Free volatile compounds in young Merlot grape berries 30 days after flowering, well-watered vines

Whole berries from field-grown, regularly irrigated Vitis vinifera 'Merlot' vines were collected about a month after anthesis, well before ripening began, and ground frozen. Free (non-glycosylated) volatiles were sampled from the headspace of the berry powder by solid-phase microextraction and identified by gas chromatography-mass spectrometry. Amounts are expressed as equivalents of a single deuterated reference compound.

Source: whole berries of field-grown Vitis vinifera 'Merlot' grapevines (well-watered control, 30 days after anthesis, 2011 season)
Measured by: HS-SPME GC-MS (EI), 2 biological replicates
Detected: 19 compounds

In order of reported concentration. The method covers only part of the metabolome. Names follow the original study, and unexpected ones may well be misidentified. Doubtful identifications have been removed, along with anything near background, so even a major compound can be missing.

rank,compound
1,2-Hexenal
2,Hexanal
3,3-Hexen-1-ol
4,2-Heptenal
5,Nonanal
6,Hexanol
7,2-Octenal
8,Octanol
9,beta-Ionone
10,1-Octen-3-ol
11,Hotrienol
12,Linalool
13,Damascenone
14,alpha-Terpineol
15,Nonanol
16,1-Octen-3-one
17,Heptanal
18,Geraniol
19,Heptanol

The list is dominated by six-carbon aldehydes and alcohols (2-hexenal, hexanal, 3-hexen-1-ol). These 'green' volatiles come from the lipoxygenase pathway acting on membrane fatty acids, which is expected in green, unripe fruit. Because every compound is quantified against the same reference standard, its position in the ranking partly reflects how strongly it responds in the detector.